== Positive-mode metabolites in intestinal contents of uninfected female C57BL/6 mice given oral saline ==

This sample is the uninfected reference group, female C57BL/6 mice given saline by mouth, from a study of enterotoxigenic Escherichia coli K88 enteritis treated with the protease-resistant antimicrobial peptide RPWP5. Intestinal contents were extracted with cold methanol, acetonitrile and water. The extracts were analysed by hydrophilic-interaction chromatography with positive-mode quadrupole time-of-flight mass spectrometry.

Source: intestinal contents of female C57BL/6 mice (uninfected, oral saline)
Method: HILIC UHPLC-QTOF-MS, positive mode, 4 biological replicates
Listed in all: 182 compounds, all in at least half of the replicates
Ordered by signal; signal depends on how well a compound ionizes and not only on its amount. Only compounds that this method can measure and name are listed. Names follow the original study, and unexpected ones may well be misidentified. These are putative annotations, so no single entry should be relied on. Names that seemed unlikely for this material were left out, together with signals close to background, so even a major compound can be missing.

LPC 16:0; Nicotinamide; PC 16:0_18:2; LPC 18:0; Arginine; LPC 18:2; Glycerophosphocholine; LPC 18:1; Carnitine; PC 16:0_22:6; Histidine; 5-Aminovaleric acid betaine; Sphingosine.
Glutamic acid; CAR 2:0; Choline; Betaine; Lysine; ADMA; N6,N6,N6-Trimethyllysine; Valine; 5'-Methylthioadenosine; PC 18:0_22:6; Hypoxanthine; CAR 16:0; Pro-Ala.
Thymine; CAR 5:0; Phenylalanine; Cystine; SM 34:1;O2; gamma-Glu-Glu; Pro-Thr; Threonine; CAR 18:2; Pro-Phe; CAR 4:0; His-Glu; Cholesterol.
Pro-Pro; 3-Hydroxybutyrylcarnitine; Serine; Leu-Glu; Creatinine; Thiamine; Pro-Glu; Asn-Lys; Lys-Ile; His-Gly; Linoleoyl ethanolamide; Gly-Lys; MG 18:2.
DG 18:2_18:2; Ala-Lys; Lys-Val; Arg-Glu; PE 18:0_20:4; Citrulline; LPC 14:0; Lys-Gln; CAR 14:0; Tyrosine; Pro-Gln; His-Gln; His-Leu.
Carnosine; 3,6,7-Trihydroxycholanoic acid; Methionine sulfoxide; Pro-Asp; PC 14:0_16:0; Urea; Aspartic acid; Pro-Val; Arg-Ala; Glu-Ser; CAR 3:0; Pro-Leu; Arg-Val.
Arg-Leu; Adenine; PE 18:2_18:2; Asn-Glu; Leu-Leu; Glu-Asp; His-Asn; Oleoyl ethanolamide; PC O-16:0/20:4; Ornithine; Leu-Phe; Lys-Thr; Ile-Asn.
Lys-Asp; gamma-Glu-Val; Deoxyadenosine; 5-Aminopentanoic acid; Val-Ile; Val-Val; Ile-Thr; Phe-Phe; Pyridoxal; His-Asp; Glucosamine 6-phosphate; Val-Lys; Ala-Val.
Daidzein; His-Thr; Pro-Asn; Ergothioneine; Arg-Asn; Leu-Tyr; GABA; Asp-Leu; Phe-Gly; 1-Methylhistidine; Lys-Tyr; Riboflavin; Tyr-Val.
His-Phe; Pro-Tyr; Ser-Phe; His-Val; Nicotinic acid; AMP; Asp-Arg; Lys-His; Trimethylamine; Glu-Thr; Asp-Pro; CAR 12:0; N6-Methyllysine.
Kynurenine; Guanine; Cytidine; Val-Phe; Pro-Hyp; Glycocholic acid; Phe-Asn; Gly-Leu; CAR 6:0; Ala-Phe; Glutarylcarnitine; Phe-Lys; Tyr-Lys.
Glucose 1-phosphate; Glu-Arg; 1-Methylnicotinamide; Tyr-Asp; N-Acetylcadaverine; Gly-Asn; Genistin; Val-Pro; Met-Lys; 1-Methyladenosine; Val-Met; Val-Asn; Gly-Tyr.
Biliverdin; 2-Aminoadipic acid; Leu-Trp; 7-Ketolithocholic acid taurine conjugate; Tyr-Met; Urocanic acid; 7-Methylguanine; His-Trp; GMP; Leu-Gln; Maltotriose; Met-Ala; N-Acetylalanine.
4-Pyridoxic acid; Inosine; Gln-Met; Daidzin; Guanosine; Ile-Asp; Leu-Gly; Genistein 7-O-glucoside-6''-O-malonate; Gly-Met; Val-Gln; gamma-Glu-Tyr; N-Acetylputrescine; Maltopentaose.

Choline-containing lipids dominate, led by lysophosphatidylcholine 16:0 and phosphatidylcholine 16:0_18:2, together with glycerophosphocholine. These likely come from bile and shed epithelial membranes. Nicotinamide, arginine, carnitine and a series of acylcarnitines are also prominent, alongside many dipeptides from protein digestion.